**Metabolites in 50% fetal bovine serum medium after 24-h Staphylococcus aureus biofilm growth compared with uninoculated medium**

Staphylococcus aureus strain Newman was grown as a biofilm on coverslips for 24 hours at 37 °C in 50% fetal bovine serum. The spent supernatant was compared with the same medium incubated without bacteria. Metabolites were measured by GC-Orbitrap mass spectrometry after trimethylsilyl derivatization and identified against authentic standards. Decreases therefore show serum nutrients that the bacterium consumed or converted.

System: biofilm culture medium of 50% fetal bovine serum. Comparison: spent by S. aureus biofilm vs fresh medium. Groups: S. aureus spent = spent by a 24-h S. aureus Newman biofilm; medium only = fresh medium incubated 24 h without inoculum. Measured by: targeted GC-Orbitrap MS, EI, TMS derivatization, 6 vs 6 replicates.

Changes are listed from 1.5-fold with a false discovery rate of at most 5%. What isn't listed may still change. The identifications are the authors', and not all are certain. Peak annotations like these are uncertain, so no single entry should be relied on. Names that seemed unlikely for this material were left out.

Of 12 compounds compared, none was higher and 3 lower in “S. aureus spent” than in “medium only”.

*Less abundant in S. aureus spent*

| Molecule | Fold | Same direction in |
| --- | --- | --- |
| Fructose | 320x | 6/6 |
| Isoleucine | 13x | 6/6 |
| Serine | 6.7x | 6/6 |

Fructose is almost entirely removed from the medium. Isoleucine shows a stronger fall than serine, which fits the heavy use of branched-chain amino acids by S. aureus. The six replicates per condition are technical repeats.